== Small molecules in cultured porcine Sertoli cells, reverse-phase LC-MS negative mode ==

Sertoli cells from the pig testis were grown in culture without treatment, and their polar extracts were analysed by untargeted reverse-phase liquid chromatography-mass spectrometry in negative ion mode. Sertoli cells nurse developing germ cells in the seminiferous tubules, supplying nutrients such as lactate and forming the blood-testis barrier. Ranking is by signal intensity, which depends strongly on how readily each compound ionizes.

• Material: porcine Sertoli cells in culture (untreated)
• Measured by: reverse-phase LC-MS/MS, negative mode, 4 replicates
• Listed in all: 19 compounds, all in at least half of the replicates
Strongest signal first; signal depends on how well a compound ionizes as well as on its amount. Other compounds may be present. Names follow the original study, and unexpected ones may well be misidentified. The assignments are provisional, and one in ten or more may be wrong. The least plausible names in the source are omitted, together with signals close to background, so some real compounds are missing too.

1. Arachidonic acid
2. Hypoxanthine
3. UMP
4. Inosine
5. Uridine
6. Dimethylglycine
7. Palmitoleic acid
8. myo-Inositol
9. Ornithine
10. IMP
11. dTMP
12. GMP
13. Serine
14. Guanine
15. N-Acetylglutamic acid
16. S-Lactoylglutathione
17. Malic acid
18. Creatine
19. Tyrosine

Arachidonic acid gives by far the strongest signal; free fatty acids ionize very efficiently in negative mode. Much of the rest is nucleotide metabolism: hypoxanthine, inosine, uridine, UMP, IMP, GMP and dTMP.